**3,4,5-Trimethoxycinnamic acid**

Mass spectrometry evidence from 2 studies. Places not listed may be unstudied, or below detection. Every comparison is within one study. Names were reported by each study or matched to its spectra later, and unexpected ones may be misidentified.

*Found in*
* leaf (Piper sarmentosum); 1 study
* flower (Piper sarmentosum); 1 study
* fruit (Piper sarmentosum); 1 study
* stem (Piper sarmentosum); 1 study
* herbal preparation (Polygala tenuifolia with Panax ginseng with Wolfiporia cocos with Acorus tatarinowii); 1 study